## Cysteine-glutathione disulfide

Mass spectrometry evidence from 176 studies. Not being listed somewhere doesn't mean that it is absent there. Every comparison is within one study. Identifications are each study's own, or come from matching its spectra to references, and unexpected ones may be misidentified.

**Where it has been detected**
• liver (Mus musculus) — 21 studies
• blood serum (Mus musculus) — 21 studies
• blood plasma (Homo sapiens) — 16 studies
• blood serum (Homo sapiens) — 8 studies
• blood plasma (Mus musculus) — 6 studies
• cerebral cortex (Mus musculus) — 3 studies
• heart (Mus musculus) — 3 studies
• brain (Mus musculus) — 3 studies
• liver (Rattus norvegicus) — 3 studies
• blood serum (Gallus gallus) — 2 studies
• HEK293 cells (Homo sapiens) — 2 studies
• MDA-MB-231 cells (Homo sapiens) — 2 studies
• A549 cells (Homo sapiens) — 2 studies
• AGS cells (Homo sapiens) — 2 studies
• lung (Mus musculus) — 2 studies
• hippocampus (Mus musculus) — 2 studies
• gastrocnemius muscle (Mus musculus) — 2 studies
• quadriceps muscle (Mus musculus) — 2 studies
• liver (Oncorhynchus mykiss) — 2 studies
• blood serum (Rattus norvegicus) — 2 studies
• leaf (Amaranthus caudatus) — 1 study
• seed (Amaranthus caudatus) — 1 study
• leaf (Amaranthus cruentus) — 1 study
• seed (Amaranthus cruentus) — 1 study
• leaf (Amaranthus hypochondriacus) — 1 study
• seed (Amaranthus hypochondriacus) — 1 study
• taproot (Beta vulgaris) — 1 study
• liver (Bos grunniens) — 1 study
• ovary (Capra hircus) — 1 study
• antler tip mesenchyme (Cervus nippon) — 1 study
• blood serum (Felis catus) — 1 study
• cecum (Gallus gallus) — 1 study
• liver (Gallus gallus) — 1 study
• Ect1/E6E7 cells (Homo sapiens) — 1 study
• liver (Homo sapiens) — 1 study
• colorectal tumor (Homo sapiens) — 1 study
• HepG2 cells (Homo sapiens) — 1 study
• NCI-H28 cells (Homo sapiens) — 1 study
• bronchoalveolar lavage fluid (Homo sapiens with Mycoplasma pneumoniae) — 1 study
• colostrum (Homo sapiens) — 1 study
• HK-2 cells (Homo sapiens) — 1 study
• THLE-2 cells (Homo sapiens) — 1 study
• left atrial appendage (Homo sapiens) — 1 study
• skin fibroblasts (Homo sapiens) — 1 study
• A549 cells (Homo sapiens with Alphainfluenzavirus influenzae) — 1 study
• glioma cells (Homo sapiens) — 1 study
• AGS cells (Homo sapiens with Helicobacter pylori) — 1 study
• AGS cells (Homo sapiens with Helicobacter pylori with Latilactobacillus sakei) — 1 study
• corneal epithelial cells (Homo sapiens) — 1 study
• corneal epithelial cells (Homo sapiens with Panax notoginseng) — 1 study
• H1975 cells (Homo sapiens) — 1 study
• breast (Homo sapiens) — 1 study
• bronchial epithelial lining fluid (Homo sapiens) — 1 study
• Ramos cells (Homo sapiens) — 1 study
• breast milk (Homo sapiens) — 1 study
• PC-3M cells (Homo sapiens) — 1 study
• skin (Homo sapiens) — 1 study
• patient-derived xenograft tumor (Homo sapiens with Mus musculus) — 1 study
• breast tumor (Homo sapiens) — 1 study
• leukocytes (Homo sapiens) — 1 study
• uterine fluid (Homo sapiens) — 1 study
• MCF-7 cells (Homo sapiens) — 1 study
• activated T cells (Homo sapiens) — 1 study
• glioblastoma xenograft (Homo sapiens with Mus musculus) — 1 study
• in vitro-differentiated adipocytes (Homo sapiens) — 1 study
• pancreas (Homo sapiens) — 1 study
• Panc 10.05 cells (Homo sapiens) — 1 study
• ISE6 cells (Ixodes scapularis) — 1 study
• ISE6 cells (Ixodes scapularis with Anaplasma phagocytophilum) — 1 study
• ISE6 cells (Ixodes scapularis with Borrelia burgdorferi) — 1 study
• ISE6 cells (Ixodes scapularis with Rickettsia buchneri) — 1 study
• promastigotes (Leishmania donovani) — 1 study
• anterior insular cortex (Macaca fascicularis) — 1 study
• parietal cortex (Macaca fascicularis) — 1 study
• primary visual cortex (Macaca fascicularis) — 1 study
• colon (Macaca fascicularis) — 1 study
• seed (Medicago truncatula) — 1 study
• bone marrow-derived dendritic cells (Mus musculus) — 1 study
• glioblastoma (Mus musculus) — 1 study
• chondrocytes (Mus musculus) — 1 study
• femur (Mus musculus) — 1 study
• heart left ventricle (Mus musculus) — 1 study
• hepatocellular carcinoma (Mus musculus) — 1 study
• tumor-associated macrophages (Mus musculus) — 1 study
• 4T1 tumor (Mus musculus) — 1 study
• kidney (Mus musculus) — 1 study
• MSIE cells (Mus musculus) — 1 study
• liver tumor (Mus musculus) — 1 study
• CD4+ T cells (Mus musculus) — 1 study
• colorectal tumor (Mus musculus) — 1 study
• stomach (Mus musculus) — 1 study
• NIH-3T3 cells (Mus musculus) — 1 study
• lens fiber cells (Mus musculus) — 1 study
• epididymal white adipose tissue (Mus musculus) — 1 study
• skeletal muscle (Mus musculus) — 1 study
• visceral white adipose tissue (Mus musculus) — 1 study
• embryonic stem cells (Mus musculus) — 1 study
• prostate (Mus musculus) — 1 study
• placenta (Mus musculus) — 1 study
• fetal serum (Mus musculus) — 1 study
• embryonic fibroblasts (Mus musculus) — 1 study
• striatum (Mus musculus) — 1 study
• bone marrow monocytes (Mus musculus) — 1 study
• longissimus dorsi muscle (Oryctolagus cuniculus) — 1 study
• abdominal aorta (Oryctolagus cuniculus) — 1 study
• grain (Oryza sativa) — 1 study
• longissimus dorsi muscle (Ovis aries) — 1 study
• brain (Rattus norvegicus) — 1 study
• colon (Rattus norvegicus) — 1 study
• myocardium (Rattus norvegicus) — 1 study
• blood plasma (Rattus norvegicus) — 1 study
• INS-1 cells (Rattus norvegicus) — 1 study
• CTX TNA2 cells (Rattus norvegicus) — 1 study
• cultured cells (Saccharomyces cerevisiae) — 1 study
• liver (Silurus meridionalis) — 1 study
• blood serum (Sus scrofa) — 1 study
• heart (Sus scrofa) — 1 study
• ileum (Sus scrofa) — 1 study
• leaf (Vitis vinifera) — 1 study

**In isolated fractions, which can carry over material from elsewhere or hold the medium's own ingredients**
• Ect1/E6E7 cells, culture medium (Homo sapiens) — 1 study
• Ect1/E6E7 cells, culture medium (Homo sapiens with Gardnerella vaginalis) — 1 study
• Ect1/E6E7 cells, culture medium (Homo sapiens with Lactobacillus crispatus) — 1 study
• End1/E6E7 cells, culture medium (Homo sapiens) — 1 study
• End1/E6E7 cells, culture medium (Homo sapiens with Gardnerella vaginalis) — 1 study
• End1/E6E7 cells, culture medium (Homo sapiens with Lactobacillus crispatus) — 1 study
• VK2/E6E7 cells, culture medium (Homo sapiens) — 1 study
• VK2/E6E7 cells, culture medium (Homo sapiens with Gardnerella vaginalis) — 1 study
• VK2/E6E7 cells, culture medium (Homo sapiens with Lactobacillus crispatus) — 1 study
• MSIE cells, culture medium (Mus musculus) — 1 study

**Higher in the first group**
• transplant recipients without GvHD (day 90) vs healthy sibling donors [EDTA blood plasma of adults]: 25-fold (n=31)
• transplant recipients at acute GvHD onset vs healthy sibling donors [EDTA blood plasma of adults]: 17-fold (n=12)
• NSCLC model vs control [serum of mice]: 3.2-fold (n=8)
• postnatal day 56 vs postnatal day 21, vehicle-treated [mid-brain segment including basal ganglia of C57BL/6 mice]: 1.8-fold (n=6)
• live G. vaginalis (24 h) vs untreated [culture supernatant of human Ect1/E6E7 ectocervical epithelial cells]: 2.4-fold (n=3)
• live G. vaginalis (24 h) vs untreated [culture supernatant of human End1/E6E7 endocervical epithelial cells]: 1.8-fold (n=3)
• myocardial ischemia-reperfusion (infarct border zone) vs sham [left ventricular myocardium of male C57BL/6J mice]: 1.5-fold (n=8)
• tetracycline vs saline [liver of male ICR mice]: 1.9-fold (n=7)
• cigarette smoke vs filtered air, 3 months [lung of female ApoE-/- mice]: 3.2-fold (n=9)
• cigarette smoke vs filtered air, 6 months [lung of female ApoE-/- mice]: 3.4-fold (n=9)
• 2 months old vs newborn [ovaries of female Jining Gray goats]: 1.6-fold (n=5)
• live G. vaginalis (24 h) vs untreated [culture supernatant of human VK2/E6E7 vaginal epithelial cells]: 1.9-fold (n=3)

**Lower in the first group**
• 786-O ccRCC cells vs non-tumour HEK-293 cells [conditioned medium of human 786-O clear cell renal carcinoma cells vs conditioned medium of human HEK-293 cells]: 9.6-fold (n=8)
• Newcastle disease virus infection (MOI 3, 24 h) vs mock [human A549 lung carcinoma cells]: 1.9-fold (n=5)
• transplant recipients without GVHD (day 90) vs healthy sibling donors [human EDTA blood plasma from adults in HLA-identical sibling stem cell transplant pairs]: 1.8-fold (n=30)
• transplant recipients at acute GVHD onset vs healthy sibling donors [human EDTA blood plasma from adults in HLA-identical sibling stem cell transplant pairs]: 2.6-fold (n=26)
• primary tolerant transplant recipients vs their healthy sibling donors [blood plasma of adults]: 2.3-fold (n=18)
• middle cerebral artery occlusion stroke vs sham surgery [brain of rats]: 2.8-fold (n=6)
• blue-light exposure vs control [human corneal epithelial cells]: 1.6-fold (n=6)
• live L. crispatus (24 h) vs untreated [culture supernatant of human Ect1/E6E7 ectocervical epithelial cells]: 1.8-fold (n=3)
• live L. crispatus (24 h) vs untreated [culture supernatant of human End1/E6E7 endocervical epithelial cells]: 2-fold (n=3)
• menadione (2 h) vs DMSO vehicle [human Hep-G2 hepatoblastoma cells]: 1.8-fold (n=4)
• heat stress (39 °C, 10 h/day, 7 days) vs normal temperature, both with saline gavage [liver of 8-week-old Kunming mice]: 5.1-fold (n=3)
• high-fat high-sucrose diet vs low-fat low-sucrose diet [liver of C57BL/6 mice]: 2.1-fold (n=8)
• Hi-MYC vs wild type, both on control diet [dorsolateral prostate lobes of 24-week-old FVB mice]: 5.4-fold (n=6)
• Hi-MYC vs wild type, both on high-fat diet [dorsolateral prostate lobes of 24-week-old FVB mice]: 8.8-fold (n=6)
• cultivar Hopi Red Dye vs Golden Giant [mature grains of Amaranthus cruentus]: 2.2-fold (n=3)
• acute wound edge day 1 vs unwounded skin [skin biopsies from the lower leg of older human adults]: 3.8-fold (n=13)
• acute wound edge day 7 vs unwounded skin [skin biopsies from the lower leg of older human adults]: 2.6-fold (n=13)
• chronic venous ulcer edge vs unwounded skin [skin biopsies from the lower leg of older human adults]: 1.6-fold (n=9)
• 120 d storage at 5 °C vs at harvest [taproots of greenhouse-grown sugarbeet (Beta vulgaris) plants]: 2.8-fold (n=6)
• live L. crispatus (24 h) vs untreated [culture supernatant of human VK2/E6E7 vaginal epithelial cells]: 1.8-fold (n=3)